**TG 18:2_30:0**

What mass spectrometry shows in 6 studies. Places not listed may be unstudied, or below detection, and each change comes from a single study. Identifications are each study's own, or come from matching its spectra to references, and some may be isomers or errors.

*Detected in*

- N/TERT-1 cells (Homo sapiens) — 1 study
- 786-O xenograft tumor (Homo sapiens with Mus musculus) — 1 study
- blood serum (Homo sapiens) — 1 study
- blood plasma (Homo sapiens) — 1 study
- breast cancer cell lines (Homo sapiens) — 1 study
- EO771 cells (Mus musculus) — 1 study

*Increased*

- EDTA blood plasma of adults | 6-month convalescence vs acute COVID-19 | 1.9× (n=117)